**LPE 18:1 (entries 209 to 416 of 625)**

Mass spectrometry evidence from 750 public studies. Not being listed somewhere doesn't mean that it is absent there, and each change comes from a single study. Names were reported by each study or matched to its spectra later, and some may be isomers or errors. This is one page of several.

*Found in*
  nasal cavity (Homo sapiens): 1 study
  liver (Homo sapiens): 1 study
  HONE-1 cells (Homo sapiens): 1 study
  T47D cells (Homo sapiens): 1 study
  CEM-T4 cells (Homo sapiens): 1 study
  Jurkat cells (Homo sapiens): 1 study
  MOLT-4 cells (Homo sapiens): 1 study
  ED cells (Homo sapiens): 1 study
  MT-4 cells (Homo sapiens): 1 study
  TL-Om1 cells (Homo sapiens): 1 study
  HCCLM3 cells (Homo sapiens): 1 study
  myometrium (Homo sapiens): 1 study
  HAP1 cells (Homo sapiens): 1 study
  colorectal tumor (Homo sapiens): 1 study
  carotid atherosclerotic plaque (Homo sapiens): 1 study
  HepG2 cells (Homo sapiens): 1 study
  bronchoalveolar lavage fluid (Homo sapiens with Mycoplasma pneumoniae): 1 study
  aortic valve (Homo sapiens): 1 study
  HEK293T cells (Homo sapiens): 1 study
  vagina (Homo sapiens): 1 study
  Huh7 cells (Homo sapiens): 1 study
  skeletal muscle (Homo sapiens): 1 study
  heart left ventricle (Homo sapiens): 1 study
  colostrum (Homo sapiens): 1 study
  HK-2 cells (Homo sapiens): 1 study
  HEK293 cells (Homo sapiens): 1 study
  LIM1215 cells (Homo sapiens): 1 study
  endometrial cancer cells (Homo sapiens): 1 study
  stomach (Homo sapiens): 1 study
  diabetic foot ulcer (Homo sapiens with Staphylococcus aureus): 1 study
  AGS cells (Homo sapiens): 1 study
  NCI-H460 cells (Homo sapiens): 1 study
  HEC-1-B cells (Homo sapiens): 1 study
  left atrial appendage (Homo sapiens): 1 study
  SK-OV-3 cells (Homo sapiens): 1 study
  cerebrospinal fluid (Homo sapiens): 1 study
  CD14+ monocytes (Homo sapiens): 1 study
  adipose tissue (Homo sapiens): 1 study
  skin fibroblasts (Homo sapiens): 1 study
  tear fluid (Homo sapiens): 1 study
  N/TERT-1 cells (Homo sapiens): 1 study
  A549 cells (Homo sapiens with Alphainfluenzavirus influenzae): 1 study
  786-O xenograft tumor (Homo sapiens with Mus musculus): 1 study
  glioma cells (Homo sapiens): 1 study
  biliary organoids (Homo sapiens): 1 study
  Hep3B cells (Homo sapiens): 1 study
  cortical organoids (Homo sapiens): 1 study
  podocytes (Homo sapiens): 1 study
  gastric cancer cell lines (Homo sapiens): 1 study
  AGS cells (Homo sapiens with Helicobacter pylori): 1 study
  AGS cells (Homo sapiens with Helicobacter pylori with Latilactobacillus sakei): 1 study
  corneal epithelial cells (Homo sapiens): 1 study
  corneal epithelial cells (Homo sapiens with Panax notoginseng): 1 study
  A2780/DDP cells (Homo sapiens): 1 study
  breast (Homo sapiens): 1 study
  bronchial epithelial lining fluid (Homo sapiens): 1 study
  sputum (Homo sapiens): 1 study
  Ramos cells (Homo sapiens): 1 study
  urine (Homo sapiens): 1 study
  PC-3M cells (Homo sapiens): 1 study
  skin (Homo sapiens): 1 study
  patient-derived xenograft tumor (Homo sapiens with Mus musculus): 1 study
  breast tumor (Homo sapiens): 1 study
  meconium (Homo sapiens): 1 study
  leukocytes (Homo sapiens): 1 study
  HepaRG cells (Homo sapiens): 1 study
  blood plasma (Homo sapiens with Trypanosoma brucei): 1 study
  oropharynx (Homo sapiens): 1 study
  uterine fluid (Homo sapiens): 1 study
  meningioma (Homo sapiens): 1 study
  MCF-7 cells (Homo sapiens): 1 study
  activated T cells (Homo sapiens): 1 study
  pancreatic islets (Homo sapiens): 1 study
  glioblastoma xenograft (Homo sapiens with Mus musculus): 1 study
  brain organoids (Homo sapiens): 1 study
  nasal mucus (Homo sapiens): 1 study
  H9 embryonic stem cells (Homo sapiens): 1 study
  regulatory T cells (Homo sapiens): 1 study
  colorectum (Homo sapiens): 1 study
  OVCAR-8 cells (Homo sapiens): 1 study
  follicular fluid (Homo sapiens): 1 study
  corpus callosum (Homo sapiens): 1 study
  SW1990 cells (Homo sapiens): 1 study
  pancreas (Homo sapiens): 1 study
  Panc 10.05 cells (Homo sapiens): 1 study
  breast cancer cell lines (Homo sapiens): 1 study
  ISE6 cells (Ixodes scapularis): 1 study
  ISE6 cells (Ixodes scapularis with Anaplasma phagocytophilum): 1 study
  ISE6 cells (Ixodes scapularis with Borrelia burgdorferi): 1 study
  ISE6 cells (Ixodes scapularis with Rickettsia buchneri): 1 study
  fine root (Knautia arvensis): 1 study
  leaf (Lathyrus pratensis): 1 study
  fine root (Lathyrus pratensis): 1 study
  hemolymph plasma (Litopenaeus vannamei with Vibrio parahaemolyticus): 1 study
  leaf (Lotus corniculatus): 1 study
  fine root (Lotus corniculatus): 1 study
  bud (Lycium barbarum): 1 study
  larva (Lysiphlebia japonica): 1 study
  pupa (Lysiphlebia japonica): 1 study
  anterior insular cortex (Macaca fascicularis): 1 study
  parietal cortex (Macaca fascicularis): 1 study
  primary visual cortex (Macaca fascicularis): 1 study
  colon (Macaca fascicularis): 1 study
  hemolymph (Macrobrachium rosenbergii): 1 study
  hepatopancreas (Macrobrachium rosenbergii): 1 study
  flower bud (Malus domestica): 1 study
  feces (Manis javanica with Manis pentadactyla): 1 study
  leaf (Medicago sativa): 1 study
  leaf (Medicago x varia): 1 study
  fine root (Medicago x varia): 1 study
  cultured cells (Mesorhizobium metallidurans): 1 study
  intestinal contents (Micropterus salmoides): 1 study
  root (Monochasma savatieri): 1 study
  blood serum (Moschus berezovskii): 1 study
  glioblastoma (Mus musculus): 1 study
  cecal contents (Mus musculus with Clostridioides difficile): 1 study
  chondrocytes (Mus musculus): 1 study
  duodenal contents (Mus musculus): 1 study
  jejunal contents (Mus musculus): 1 study
  ileal contents (Mus musculus): 1 study
  feces (Mus musculus with Romboutsia ilealis): 1 study
  enthesis interstitial fluid (Mus musculus): 1 study
  EO771 cells (Mus musculus): 1 study
  cancer-associated adipocytes (Mus musculus): 1 study
  sperm (Mus musculus): 1 study
  testis (Mus musculus): 1 study
  feces (Mus musculus with Chlamydia muridarum): 1 study
  B16 cells (Mus musculus): 1 study
  oral squamous cell carcinoma (Mus musculus): 1 study
  femur (Mus musculus): 1 study
  heart left ventricle (Mus musculus): 1 study
  group 2 innate lymphoid cells (Mus musculus): 1 study
  feces (Mus musculus with Rhizopus microsporus): 1 study
  bone marrow-derived osteoclasts (Mus musculus): 1 study
  hepatocellular carcinoma (Mus musculus): 1 study
  jejunum (Mus musculus): 1 study
  BV-2 cells (Mus musculus): 1 study
  frontal lobe (Mus musculus): 1 study
  skin wound (Mus musculus): 1 study
  feces (Mus musculus with Limosilactobacillus fermentum): 1 study
  spleen B cells (Mus musculus): 1 study
  4T1 tumor (Mus musculus): 1 study
  skin (Mus musculus): 1 study
  tear fluid (Mus musculus): 1 study
  KPC cells (Mus musculus): 1 study
  MSIE cells (Mus musculus): 1 study
  feces (Mus musculus with Saccharomyces boulardii): 1 study
  MC3T3-E1 cells (Mus musculus): 1 study
  milk (Mus musculus): 1 study
  liver tumor (Mus musculus): 1 study
  colorectal tumor (Mus musculus): 1 study
  colon contents (Mus musculus with Toxoplasma gondii): 1 study
  subcutaneous adipose tissue (Mus musculus): 1 study
  renal proximal tubule cells (Mus musculus): 1 study
  colonic contents (Mus musculus): 1 study
  gut contents (Mus musculus): 1 study
  intestinal contents (Mus musculus with Escherichia coli): 1 study
  stomach (Mus musculus): 1 study
  inner ear (Mus musculus): 1 study
  NIH-3T3 cells (Mus musculus): 1 study
  lens (Mus musculus): 1 study
  lens fiber cells (Mus musculus): 1 study
  epididymal white adipose tissue (Mus musculus): 1 study
  visceral white adipose tissue (Mus musculus): 1 study
  forebrain (Mus musculus with Toxoplasma gondii): 1 study
  embryonic stem cells (Mus musculus): 1 study
  prostate (Mus musculus): 1 study
  placenta (Mus musculus): 1 study
  fetal serum (Mus musculus): 1 study
  brown adipose tissue (Mus musculus): 1 study
  gonadal white adipose tissue (Mus musculus): 1 study
  bone marrow-derived megakaryocytes (Mus musculus): 1 study
  megakaryocytes (Mus musculus): 1 study
  macrophages (Mus musculus): 1 study
  blood serum (Mus musculus with Babesia microti): 1 study
  colon contents (Mus musculus with Trichinella spiralis): 1 study
  articular cartilage (Mus musculus): 1 study
  alveolar macrophages (Mus musculus): 1 study
  bone marrow stromal cells (Mus musculus): 1 study
  bone marrow monocytes (Mus musculus): 1 study
  cultured cells (Mycobacterium smegmatis): 1 study
  ovary (Mytilus edulis): 1 study
  testis (Mytilus edulis): 1 study
  leaf (Nicotiana tabacum with Bacillus velezensis): 1 study
  longissimus dorsi muscle (Oryctolagus cuniculus): 1 study
  abdominal aorta (Oryctolagus cuniculus): 1 study
  leaf (Osmanthus fragrans): 1 study
  blood plasma (Ovis aries): 1 study
  colonic contents (Ovis aries): 1 study
  feces (Ovis aries): 1 study
  skeletal muscle satellite cells (Ovis aries): 1 study
  rumen contents (Ovis aries): 1 study
  milk (Ovis aries): 1 study
  root (Paeonia lactiflora): 1 study
  left ventricle (Papio anubis): 1 study
  cultured cells (Pasteurella multocida): 1 study
  mycelium (Penicillium italicum): 1 study
  fine root (Plantago lanceolata): 1 study
  leaf (Plantago media): 1 study
  fine root (Plantago media): 1 study
  fruiting body (Pleurotus geesteranus): 1 study
  cultured cells (Proteus mirabilis): 1 study
  leaf (Prunella vulgaris): 1 study
  fine root (Prunella vulgaris): 1 study
  root (Prunus mume with Prunus persica): 1 study
  root (Prunus mume): 1 study
  cultured cells (Pseudomonas protegens): 1 study
  cultured cells (Pseudomonas umsongensis): 1 study